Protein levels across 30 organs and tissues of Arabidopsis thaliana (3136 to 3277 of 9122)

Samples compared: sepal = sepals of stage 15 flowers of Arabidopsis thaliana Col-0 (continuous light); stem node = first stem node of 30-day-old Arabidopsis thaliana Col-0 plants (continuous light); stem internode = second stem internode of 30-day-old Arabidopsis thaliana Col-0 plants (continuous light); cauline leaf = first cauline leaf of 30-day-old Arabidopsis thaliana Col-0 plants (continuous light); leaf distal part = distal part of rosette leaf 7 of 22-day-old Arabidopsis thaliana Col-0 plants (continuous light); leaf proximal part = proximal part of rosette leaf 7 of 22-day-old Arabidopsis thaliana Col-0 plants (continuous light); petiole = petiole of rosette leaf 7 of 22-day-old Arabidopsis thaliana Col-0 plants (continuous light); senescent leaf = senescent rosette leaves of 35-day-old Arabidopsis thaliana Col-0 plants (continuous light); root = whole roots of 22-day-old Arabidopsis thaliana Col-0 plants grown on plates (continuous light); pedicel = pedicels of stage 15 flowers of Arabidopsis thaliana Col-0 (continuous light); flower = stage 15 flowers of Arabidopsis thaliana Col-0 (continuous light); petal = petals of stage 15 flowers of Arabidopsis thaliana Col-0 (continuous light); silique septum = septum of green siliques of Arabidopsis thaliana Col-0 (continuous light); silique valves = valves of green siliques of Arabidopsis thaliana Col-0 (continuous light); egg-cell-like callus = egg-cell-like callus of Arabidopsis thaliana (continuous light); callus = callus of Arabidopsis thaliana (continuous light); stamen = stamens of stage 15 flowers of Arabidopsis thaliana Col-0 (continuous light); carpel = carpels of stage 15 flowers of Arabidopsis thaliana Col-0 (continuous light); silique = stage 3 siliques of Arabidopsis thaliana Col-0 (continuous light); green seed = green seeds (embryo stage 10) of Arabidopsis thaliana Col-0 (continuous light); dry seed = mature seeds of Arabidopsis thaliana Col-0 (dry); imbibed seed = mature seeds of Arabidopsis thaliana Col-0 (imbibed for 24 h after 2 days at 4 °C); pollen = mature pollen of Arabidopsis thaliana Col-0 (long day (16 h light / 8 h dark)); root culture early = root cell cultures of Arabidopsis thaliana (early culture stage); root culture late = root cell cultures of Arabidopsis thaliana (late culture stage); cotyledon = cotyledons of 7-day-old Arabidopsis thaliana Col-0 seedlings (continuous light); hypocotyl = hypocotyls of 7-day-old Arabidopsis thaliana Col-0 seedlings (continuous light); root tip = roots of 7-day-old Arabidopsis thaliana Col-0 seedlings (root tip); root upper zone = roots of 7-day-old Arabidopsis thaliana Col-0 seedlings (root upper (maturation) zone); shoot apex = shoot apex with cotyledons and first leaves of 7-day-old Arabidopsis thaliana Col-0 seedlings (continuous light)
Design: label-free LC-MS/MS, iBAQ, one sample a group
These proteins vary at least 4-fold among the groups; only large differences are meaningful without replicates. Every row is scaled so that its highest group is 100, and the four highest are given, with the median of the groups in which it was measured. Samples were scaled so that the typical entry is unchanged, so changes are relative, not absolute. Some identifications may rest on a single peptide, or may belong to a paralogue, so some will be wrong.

OXP1 (5-oxoprolinase 1)	pollen (100), leaf proximal part (68), cauline leaf (58), silique septum (58), median of 30 (41)
DEGP8 (Protease Do-like 8, chloroplastic)	cauline leaf (100), senescent leaf (94), cotyledon (83), silique valves (81), median of 30 (20)
ICDH (Peroxisomal isocitrate dehydrogenase [NADP])	pollen (100), root upper zone (27), stamen (26), silique septum (25), median of 30 (11)
FAAH (Fatty acid amide hydrolase)	pollen (100), green seed (72), stamen (58), senescent leaf (55), median of 30 (29)
ASN3 (Asparagine synthetase [glutamine-hydrolyzing] 3)	root culture late (100), root culture early (86), callus (37), pollen (33), median of 30 (10)
AT5G11720	silique valves (100), silique septum (74), senescent leaf (72), cauline leaf (54), median of 30 (17)
AT3G48720	cotyledon (100), leaf proximal part (77), leaf distal part (68), cauline leaf (42), median of 28 (2)
DSP4 (Phosphoglucan phosphatase DSP4, chloroplastic)	senescent leaf (100), silique valves (99), cauline leaf (66), cotyledon (62), median of 30 (19)
UGE3 (Bifunctional UDP-glucose 4-epimerase and UDP-xylose 4-epimerase 3)	root culture late (100), pollen (88), imbibed seed (81), dry seed (79), median of 30 (4)
BGLU26 (Beta-glucosidase 26, peroxisomal)	cotyledon (100), senescent leaf (72), cauline leaf (69), leaf distal part (65), median of 30 (20)
PPD5 (PsbP domain-containing protein 5, chloroplastic)	cotyledon (100), cauline leaf (68), shoot apex (65), senescent leaf (53), median of 30 (20)
EXO70C1 (Exocyst complex component EXO70C1)	pollen (100), stamen (13), flower (3), petal (1), median of 27 (<1)
At3g07090 (AT3G07090 protein)	root culture early (100), imbibed seed (99), dry seed (82), egg-cell-like callus (61), median of 30 (23)
UGT71B1 (UDP-glycosyltransferase 71B1)	sepal (100), silique valves (86), cauline leaf (63), petal (63), median of 30 (20)
MRF1 (MA3 DOMAIN-CONTAINING TRANSLATION REGULATORY FACTOR 1)	imbibed seed (100), dry seed (88), callus (36), root culture late (34), median of 30 (19)
BGAL10 (Beta-galactosidase 10)	hypocotyl (100), stem node (66), petal (60), callus (58), median of 30 (31)
NUP62 (Nuclear pore complex protein NUP62)	root (100), root tip (92), egg-cell-like callus (87), root culture late (44), median of 30 (17)
UBC14 (Ubiquitin-conjugating enzyme E2 14)	pollen (100), root culture early (82), root tip (50), stamen (47), median of 30 (20)
GMII (Alpha-mannosidase 2)	cauline leaf (100), pedicel (44), pollen (43), silique valves (24), median of 30 (13)
ndhA (NAD(P)H-quinone oxidoreductase subunit 1, chloroplastic)	cotyledon (100), leaf proximal part (67), leaf distal part (55), cauline leaf (51), median of 25 (1)
At3g16895 (Defensin-like protein 47)	green seed (100), silique septum (27), imbibed seed (27), silique valves (18), median of 17 (<1)
At5g44360 (Berberine bridge enzyme-like 23)	dry seed (100), imbibed seed (75), green seed (42), silique (<1), median of 28 (<1)
DRT102 (DNA damage-repair/toleration protein DRT102)	imbibed seed (100), senescent leaf (92), callus (87), leaf proximal part (79), median of 30 (39)
BRCA2A (Protein BREAST CANCER SUSCEPTIBILITY 2 homolog A)	imbibed seed (100), root culture early (3), egg-cell-like callus (<1), callus (<1), median of 21 (<1)
At1g76200 (NADH dehydrogenase [ubiquinone] 1 beta subcomplex subunit 2)	pollen (100), pedicel (9), stamen (9), root upper zone (8), median of 28 (4)
NBP35 (Cytosolic Fe-S cluster assembly factor NBP35)	root culture early (100), senescent leaf (62), egg-cell-like callus (61), root culture late (60), median of 30 (30)
BGAL2 (Beta-galactosidase 2)	silique valves (100), hypocotyl (40), leaf proximal part (38), cauline leaf (38), median of 30 (7)
SKIP11 (F-box/kelch-repeat protein SKIP11)	dry seed (100), imbibed seed (3), green seed (2), root culture early (2), median of 26 (<1)
PMAT1 (Phenolic glucoside malonyltransferase 1)	silique valves (100), sepal (68), callus (55), silique septum (50), median of 30 (11)
FRS12 (Protein FAR1-RELATED SEQUENCE 12)	green seed (100), root culture late (7), root culture early (5), callus (4), median of 30 (1)
At3g24530 (AAA-type ATPase family protein / ankyrin repeat family protein)	pollen (100), stamen (23), root tip (15), petal (11), median of 30 (4)
IMDH2 (3-isopropylmalate dehydrogenase 2, chloroplastic)	callus (100), egg-cell-like callus (91), cotyledon (69), cauline leaf (62), median of 30 (36)
VAMP711 (Vesicle-associated membrane protein 711)	senescent leaf (100), silique valves (95), root upper zone (90), cauline leaf (85), median of 30 (48)
At1g13810 (Restriction endonuclease, type II-like superfamily protein)	imbibed seed (100), root culture early (4), egg-cell-like callus (3), callus (2), median of 23 (<1)
CBSX1 (CBS domain-containing protein CBSX1, chloroplastic)	green seed (100), dry seed (92), imbibed seed (73), cotyledon (42), median of 30 (14)
At4g32130 (ER membrane protein complex subunit 7 homolog)	pollen (100), root tip (46), root upper zone (45), root (37), median of 30 (18)
TET8 (Tetraspanin-8)	silique valves (100), silique septum (95), egg-cell-like callus (43), root culture late (39), median of 30 (18)
TET11 (Tetraspanin-11)	pollen (100), stamen (23), flower (3), petal (3), median of 13 (<1)
SWI3C (SWI/SNF complex subunit SWI3C)	dry seed (100), carpel (8), callus (8), petal (7), median of 30 (3)
At3g44620 (acid phosphatase)	silique valves (100), leaf distal part (63), leaf proximal part (60), silique septum (59), median of 30 (23)
MIA40 (Mitochondrial intermembrane space import and assembly protein 40 homolog)	pollen (100), root culture early (34), stamen (22), egg-cell-like callus (15), median of 30 (9)
BRR2A (DExH-box ATP-dependent RNA helicase DExH12)	egg-cell-like callus (100), root culture early (67), callus (65), root culture late (65), median of 30 (34)
At5g45160 (Protein ROOT HAIR DEFECTIVE 3 homolog 2)	imbibed seed (100), dry seed (89), green seed (39), pollen (29), median of 30 (9)
ECT1 (YTH domain-containing protein ECT1)	egg-cell-like callus (100), root culture early (31), callus (29), root culture late (15), median of 30 (7)
IDH2 (Isocitrate dehydrogenase [NAD] regulatory subunit 2, mitochondrial)	cauline leaf (100), silique septum (98), leaf proximal part (63), root upper zone (63), median of 30 (25)
MES6 (Putative methylesterase 6)	green seed (100), dry seed (93), imbibed seed (63), silique septum (2), median of 21 (<1)
SRPP (Protein SEED AND ROOT HAIR PROTECTIVE PROTEIN)	root (100), root upper zone (68), root tip (68), hypocotyl (23), median of 11 (2)
GH3.15 (Indole-3-acetic acid-amido synthetase GH3.15)	callus (100), imbibed seed (96), dry seed (58), egg-cell-like callus (49), median of 30 (5)
At1g14890 (Plant invertase/pectin methylesterase inhibitor superfamily protein)	silique septum (100), callus (82), root culture late (38), egg-cell-like callus (37), median of 25 (6)
At4g01700 (Glycoside hydrolase family 19 catalytic domain-containing protein)	senescent leaf (100), cauline leaf (47), callus (36), leaf proximal part (36), median of 29 (10)
At1g72020 (TonB-dependent heme receptor A)	pollen (100), stamen (35), root (26), shoot apex (22), median of 30 (10)
OVA3 (Glutamate--tRNA ligase, chloroplastic/mitochondrial)	cotyledon (100), leaf distal part (78), leaf proximal part (69), shoot apex (67), median of 30 (12)
BCE2 (Lipoamide acyltransferase component of branched-chain alpha-keto acid dehydrogenase complex, mitochondrial)	imbibed seed (100), dry seed (96), petal (79), green seed (70), median of 30 (24)
PS2 (Inorganic pyrophosphatase 1)	egg-cell-like callus (100), pollen (8), callus (2), stamen (1), median of 25 (<1)
At2g26210 (Uncharacterized protein At2g26210)	dry seed (100), pollen (38), imbibed seed (25), leaf proximal part (22), median of 30 (9)
PP2A8 (Protein PHLOEM PROTEIN 2-LIKE A8)	cotyledon (100), leaf proximal part (69), cauline leaf (64), senescent leaf (47), median of 30 (3)
CSLG2 (Cellulose synthase-like protein G2)	silique valves (100), silique septum (71), sepal (55), senescent leaf (40), median of 28 (<1)
At3g56290 (GATA-type transcription activator N-terminal domain-containing protein)	cotyledon (100), leaf proximal part (68), leaf distal part (54), cauline leaf (52), median of 27 (7)
At5g18540 (E3 ubiquitin-protein ligase)	dry seed (100), root culture early (7), root culture late (2), carpel (<1), median of 24 (<1)
At2g16460 (Uncharacterized protein)	dry seed (100), root upper zone (21), sepal (19), egg-cell-like callus (19), median of 30 (7)
LHCA6 (Photosystem I chlorophyll a/b-binding protein 6, chloroplastic)	cauline leaf (100), cotyledon (95), sepal (54), leaf distal part (45), median of 26 (6)
UREG (Urease accessory protein G)	silique septum (100), root culture late (82), pedicel (79), leaf proximal part (71), median of 30 (39)
At2g37500 (Arginine biosynthesis bifunctional protein ArgJ, chloroplastic)	senescent leaf (100), leaf distal part (49), cauline leaf (48), cotyledon (44), median of 30 (25)
INH3 (Protein phosphatase 1 regulatory subunit INH3)	pollen (100), stamen (9), root culture early (9), root tip (6), median of 29 (3)
DSK2A (Ubiquitin domain-containing protein DSK2a)	pollen (100), dry seed (60), imbibed seed (60), green seed (58), median of 30 (27)
TOL2 (TOM1-like protein 2)	pollen (100), dry seed (47), green seed (41), imbibed seed (38), median of 30 (13)
PDIL5-4 (Protein disulfide-isomerase 5-4)	pollen (100), green seed (47), root tip (47), stamen (30), median of 30 (21)
TAAC (Thylakoid ADP,ATP carrier protein, chloroplastic)	dry seed (100), imbibed seed (69), silique septum (46), root culture early (45), median of 30 (12)
CSLB3 (Cellulose synthase-like protein B3)	silique valves (100), silique septum (62), petal (37), stamen (11), median of 28 (<1)
SAC7 (Phosphoinositide phosphatase SAC7)	pollen (100), stamen (40), root tip (29), root (26), median of 30 (17)
AHASS1 (Acetolactate synthase small subunit 1, chloroplastic)	cotyledon (100), shoot apex (88), leaf distal part (73), egg-cell-like callus (70), median of 30 (26)
XTH19 (Xyloglucan endotransglucosylase/hydrolase protein 19)	root (100), root tip (98), stamen (85), root upper zone (68), median of 29 (7)
At1g62060 (UPF0540 protein At1g62060)	imbibed seed (100), dry seed (91), green seed (51), silique septum (9), median of 7 (9)
AT3G57000	root culture early (100), root culture late (39), egg-cell-like callus (32), root tip (26), median of 30 (4)
At1g21080 (At1g21080/T22I11_9)	egg-cell-like callus (100), imbibed seed (58), dry seed (54), pollen (48), median of 30 (21)
At3g15110 (At3g15110)	cotyledon (100), leaf distal part (52), shoot apex (40), leaf proximal part (39), median of 29 (5)
At2g41810 ((thale cress) hypothetical protein)	callus (100), root upper zone (4), pedicel (3), silique septum (2), median of 18 (<1)
CAS1 (Cycloartenol synthase)	root culture early (100), root culture late (98), green seed (62), pollen (56), median of 30 (30)
KDSB (3-deoxy-manno-octulosonate cytidylyltransferase, mitochondrial)	dry seed (100), pollen (92), imbibed seed (80), silique valves (65), median of 30 (47)
At1g09490 (NAD-dependent epimerase/dehydratase domain-containing protein)	dry seed (100), imbibed seed (93), pollen (52), sepal (49), median of 30 (28)
PERK4 (Proline-rich receptor-like protein kinase PERK4)	pollen (100), stamen (21), flower (4), petal (3), median of 29 (<1)
At5g11810 (Uncharacterized protein)	pollen (100), imbibed seed (85), green seed (74), root culture early (73), median of 30 (42)
LAC3 (Laccase-3)	root (100), root upper zone (55), green seed (26), hypocotyl (24), median of 25 (<1)
FTSZ2-1 (Cell division protein FtsZ homolog 2-1, chloroplastic)	cotyledon (100), leaf distal part (78), shoot apex (71), leaf proximal part (66), median of 30 (27)
ERF1-1 (Eukaryotic peptide chain release factor subunit 1-1)	pollen (100), dry seed (55), imbibed seed (44), egg-cell-like callus (38), median of 30 (17)
At1g67680 (Signal recognition particle subunit SRP72)	pollen (100), imbibed seed (98), green seed (95), dry seed (71), median of 30 (21)
LTPG13 (Non-specific lipid transfer protein GPI-anchored 13)	stem internode (100), cauline leaf (94), stem node (91), leaf proximal part (91), median of 28 (20)
At1g78520 (Carbohydrate-binding X8 domain superfamily protein)	green seed (100), imbibed seed (85), stem internode (10), silique valves (9), median of 17 (4)
AGP30 (Non-classical arabinogalactan protein 30)	root tip (100), root (88), root upper zone (19), green seed (4), median of 13 (<1)
At4g13710 (Probable pectate lyase 15)	petal (100), stamen (33), pedicel (27), stem node (22), median of 30 (8)
RGGC (RGG repeats nuclear RNA binding protein C)	pollen (100), silique (80), root culture early (71), carpel (66), median of 30 (46)
At3g47560 (Alpha/beta-Hydrolases superfamily protein)	senescent leaf (100), cauline leaf (73), leaf distal part (61), leaf proximal part (57), median of 30 (16)
KO (Ent-kaurene oxidase, chloroplastic)	imbibed seed (100), dry seed (97), green seed (74), silique valves (45), median of 30 (7)
At4g33640 (Costars family protein At4g33640)	pollen (100), petiole (45), petal (44), stem internode (36), median of 30 (21)
DTX19 (Protein DETOXIFICATION 19)	green seed (100), root (7), imbibed seed (5), root tip (5), median of 30 (<1)
EGY2 (Probable zinc metalloprotease EGY2, chloroplastic)	cauline leaf (100), cotyledon (81), silique valves (77), shoot apex (56), median of 30 (20)
At3g05900 (Uncharacterized protein)	root tip (100), cotyledon (97), stem node (93), stem internode (90), median of 30 (42)
RGLG1 (E3 ubiquitin-protein ligase RGLG1)	imbibed seed (100), dry seed (63), green seed (37), silique septum (13), median of 30 (5)
MPC3 (Mitochondrial pyruvate carrier 3)	pollen (100), egg-cell-like callus (80), cauline leaf (78), callus (77), median of 30 (38)
At3g02200 (Eukaryotic translation initiation factor 3 subunit M)	root culture early (100), egg-cell-like callus (93), shoot apex (92), pollen (92), median of 30 (50)
GASA7 (Gibberellin-regulated protein 7)	stamen (100), pedicel (95), stem internode (75), silique (61), median of 27 (6)
APUM3 (Pumilio homolog 3)	dry seed (100), imbibed seed (20), root culture early (8), callus (7), median of 30 (<1)
At1g43560 (Thioredoxin Y2, chloroplastic)	cotyledon (100), leaf distal part (49), pedicel (43), shoot apex (35), median of 30 (10)
At5g27430 (Signal peptidase complex subunit 3B)	pollen (100), green seed (97), imbibed seed (56), stamen (48), median of 30 (28)
NUDT7 (Nudix hydrolase 7)	cauline leaf (100), leaf proximal part (94), leaf distal part (67), stem node (65), median of 30 (18)
UEV1D (Ubiquitin-conjugating enzyme E2 variant 1D)	stem internode (100), stem node (97), pollen (95), petiole (89), median of 30 (53)
AT4G20760	cotyledon (100), shoot apex (41), leaf proximal part (29), cauline leaf (28), median of 30 (11)
DIR9 (Dirigent protein 9)	root tip (100), root (59), root upper zone (46), hypocotyl (26), median of 8 (2)
PMEI5 (Pectinesterase inhibitor 5)	pollen (100), stamen (10), flower (1), petal (<1), median of 18 (<1)
WDR12 (Ribosome biogenesis protein WDR12 homolog)	root culture early (100), root culture late (46), root tip (23), egg-cell-like callus (22), median of 30 (5)
COR15A (Protein COLD-REGULATED 15A, chloroplastic)	sepal (100), pedicel (64), stamen (33), petal (30), median of 24 (2)
AGO9 (Protein argonaute 9)	carpel (100), silique (73), egg-cell-like callus (72), flower (58), median of 30 (<1)
CYP71B37 (Cytochrome P450 71B37)	imbibed seed (100), dry seed (88), root (25), green seed (14), median of 30 (<1)
SRP-54C (Signal recognition particle subunit SRP54 3)	pollen (100), green seed (60), dry seed (55), root tip (46), median of 30 (27)
At3g59840 (Allyl alcohol dehydrogenase-like protein)	cotyledon (100), root culture late (71), leaf distal part (66), leaf proximal part (61), median of 30 (33)
PES (Pescadillo homolog)	root culture early (100), root culture late (61), root tip (32), egg-cell-like callus (23), median of 30 (4)
At2g03020 (Heat shock protein HSP20/alpha crystallin family)	root culture early (100), root culture late (47), pollen (7), stamen (1), median of 20 (<1)
At1g14210 (Uncharacterized protein)	hypocotyl (100), callus (96), root culture late (57), egg-cell-like callus (55), median of 30 (15)
At2g22807 (Putative defensin-like protein 190)	pollen (100), dry seed (11), imbibed seed (10), stamen (8), median of 13 (<1)
PME61 (Probable pectinesterase/pectinesterase inhibitor 61)	stem node (100), stem internode (79), silique valves (72), silique septum (50), median of 30 (3)
UGT86A2 (UDP-glycosyltransferase 86A2)	pollen (100), stamen (30), green seed (22), silique (16), median of 30 (7)
OHP2 (Light-harvesting complex-like protein OHP2, chloroplastic)	leaf proximal part (100), cotyledon (95), leaf distal part (88), cauline leaf (85), median of 28 (12)
At3g60450 (Phosphoglycerate mutase family protein)	root culture late (100), pollen (94), root upper zone (91), callus (79), median of 30 (39)
STT3A (Dolichyl-diphosphooligosaccharide--protein glycosyltransferase subunit STT3A)	pollen (100), green seed (54), root tip (51), stamen (45), median of 30 (31)
UGT85A3 (UDP-glycosyltransferase 85A3)	petal (100), stamen (65), sepal (28), silique valves (22), median of 27 (<1)
FAX1 (Protein FATTY ACID EXPORT 1, chloroplastic)	root culture late (100), cauline leaf (66), root culture early (65), callus (61), median of 30 (39)
U1A (U1 small nuclear ribonucleoprotein A)	imbibed seed (100), root culture early (49), root culture late (29), dry seed (23), median of 30 (12)
At2g37690 (phosphoribosylaminoimidazole carboxylase)	root culture late (100), root culture early (94), egg-cell-like callus (91), callus (89), median of 30 (24)
AP1M2 (AP-1 complex subunit mu-2)	pollen (100), root (43), stem node (42), green seed (42), median of 30 (28)
PDR2 (Probable manganese-transporting ATPase PDR2)	pollen (100), stamen (27), green seed (27), imbibed seed (26), median of 30 (14)
At5g18800 (NADH dehydrogenase [ubiquinone] 1 alpha subcomplex subunit 8-B)	pollen (100), pedicel (67), silique septum (55), stem internode (45), median of 30 (9)
At3g29185 (Uncharacterized protein At3g29185)	cotyledon (100), shoot apex (75), leaf distal part (70), cauline leaf (67), median of 30 (9)
GK-2 (Guanylate kinase 2)	root culture early (100), root tip (16), root upper zone (11), pollen (10), median of 30 (3)
ARP7 (Actin-related protein 7)	root culture early (100), egg-cell-like callus (95), petal (92), callus (84), median of 30 (30)
RH7 (DEAD-box ATP-dependent RNA helicase 7)	root culture early (100), root tip (58), root upper zone (48), egg-cell-like callus (38), median of 30 (10)
At5g17530 (phosphoglucomutase (alpha-D-glucose-1,6-bisphosphate-dependent))	cauline leaf (100), root culture late (96), leaf proximal part (75), cotyledon (65), median of 30 (44)
SBT3.14 (Subtilisin-like protease SBT3.14)	silique (100), carpel (77), flower (34), green seed (13), median of 30 (<1)
At2g21720 (ArgH (DUF639))	imbibed seed (100), dry seed (83), pollen (48), stamen (5), median of 26 (<1)
SEC1A (Berberine bridge enzyme-like 1)	pollen (100), stamen (19), silique septum (17), callus (15), median of 30 (5)
EIF(ISO)4G1 (Eukaryotic translation initiation factor isoform 4G-1)	pollen (100), leaf distal part (68), petiole (67), leaf proximal part (57), median of 30 (30)
At1g26550 (Peptidyl-prolyl cis-trans isomerase)	root upper zone (100), green seed (97), dry seed (82), pollen (79), median of 30 (49)
At1g08530 (Chitinase-like protein)	root upper zone (100), dry seed (89), root tip (68), egg-cell-like callus (46), median of 29 (4)